== Tyr-Glu ==

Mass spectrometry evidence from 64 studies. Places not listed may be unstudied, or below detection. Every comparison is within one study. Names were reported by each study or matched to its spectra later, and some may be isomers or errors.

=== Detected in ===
feces (Mus musculus): 5 studies
blood plasma (Homo sapiens): 3 studies
colon contents (Mus musculus): 3 studies
liver (Eleutheronema tetradactylum): 2 studies
saliva (Homo sapiens): 2 studies
feces (Homo sapiens): 2 studies
intestinal contents (Larimichthys crocea): 2 studies
liver (Mus musculus): 2 studies
intestinal contents (Acrossocheilus fasciatus): 1 study
salivary gland (Aedes aegypti): 1 study
cultured cells (Alexandrium pacificum): 1 study
hemolymph (Apis mellifera): 1 study
whole plant (Arabidopsis thaliana): 1 study
leaf (Arabidopsis thaliana): 1 study
leaf (Arabidopsis thaliana with Pseudomonas syringae): 1 study
fruiting body (Auricularia heimuer): 1 study
cultured cells (Bacillus siamensis): 1 study
rumen fluid (Bos grunniens): 1 study
rumen fluid (Capra hircus): 1 study
antler tip mesenchyme (Cervus nippon): 1 study
intestine (Ctenopharyngodon idella): 1 study
hindgut (Cyprinus carpio): 1 study
hindgut (Cyprinus carpio with Aeromonas hydrophila): 1 study
larva (Danio rerio): 1 study
bulbil (Dioscorea polystachya): 1 study
gut (Eisenia fetida): 1 study
intestine (Eleutheronema tetradactylum): 1 study
cultured cells (Escherichia coli): 1 study
cecal contents (Gallus gallus): 1 study
colorectal tumor (Homo sapiens): 1 study
diabetic foot ulcer (Homo sapiens with Staphylococcus aureus): 1 study
A2780/DDP cells (Homo sapiens): 1 study
leaf (Kandelia obovata): 1 study
intestinal contents (Micropterus salmoides): 1 study
MPC-5 cells (Mus musculus): 1 study
hepatocellular carcinoma (Mus musculus): 1 study
blood serum (Mus musculus): 1 study
colon (Mus musculus): 1 study
intestine (Mus musculus): 1 study
cecal contents (Mus musculus): 1 study
blood plasma (Mus musculus): 1 study
gut contents (Mus musculus): 1 study
intestinal contents (Mus musculus): 1 study
intestinal contents (Mus musculus with Escherichia coli): 1 study
longissimus dorsi muscle (Oryctolagus cuniculus): 1 study
longissimus dorsi muscle (Ovis aries): 1 study
gill (Penaeus vannamei): 1 study
intestinal contents (Siniperca chuatsi): 1 study
mycelium (Verticillium dahliae): 1 study
fermented vegetable (microbial community with Brassica napus with Allium chrysanthum): 1 study

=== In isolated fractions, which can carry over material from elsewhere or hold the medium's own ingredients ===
cell suspension culture, soluble fraction (Arabidopsis thaliana): 1 study
cultured cells, culture medium (Enterococcus faecium): 1 study
HepaRG cells, culture medium (Homo sapiens): 1 study
leaf surface, surface exudates (Lactuca sativa with Escherichia coli): 1 study
cultured cells, culture medium (Pseudarthrobacter oxydans): 1 study

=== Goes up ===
high-fat diet vs control diet — intestinal contents of largemouth bass (Micropterus salmoides) — 2× (n=6)

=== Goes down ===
cisplatin (10 µM, 24 h) vs control — cisplatin-resistant human A2780/DDP ovarian cancer cells — 1.7× (n=3)
expansion stage (115 days) vs initiation stage (70 days) — bulbils of field-grown Tiegun yam (Dioscorea polystachya) — 4.4× (n=6)